Title: Metabolites identified in human serum from ulcerative colitis patients and healthy subjects (HILIC, positive mode)

Serum from people with ulcerative colitis, a chronic inflammatory disease of the colon lining, and from age- and sex-matched healthy subjects was extracted with cold methanol and acetonitrile to remove proteins. The extracts were analysed by hydrophilic interaction liquid chromatography coupled to high-resolution mass spectrometry in positive ion mode. Compounds were named by matching accurate mass and fragmentation spectra against a library of authentic standards. The names cover patients and controls together.

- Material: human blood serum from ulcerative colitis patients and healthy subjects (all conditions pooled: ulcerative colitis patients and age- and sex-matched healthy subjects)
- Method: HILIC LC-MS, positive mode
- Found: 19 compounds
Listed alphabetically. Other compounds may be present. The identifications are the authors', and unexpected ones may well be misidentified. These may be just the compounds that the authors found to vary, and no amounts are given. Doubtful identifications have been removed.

2-Methylbutyrylcarnitine; Arginine; Betaine; Chenodeoxycholic acid; Choline; Dehydroepiandrosterone; EPA; Glutamic acid; Glutamine; Hypoxanthine; Isoleucine; Leucine; LPC 14:0; LPC 18:0; LPE 16:0; MG 18:0; Phenylalanine; Taurine; Tryptophan.

The names span several classes that circulate in blood: amino acids such as leucine, isoleucine, glutamine and tryptophan, the primary bile acid chenodeoxycholic acid, a short branched-chain acylcarnitine, and lysophospholipids such as LPC 18:0 and LPE 16:0. Choline, betaine and taurine are also present. No amounts were reported, so this is a list of identifications and not a ranking by abundance.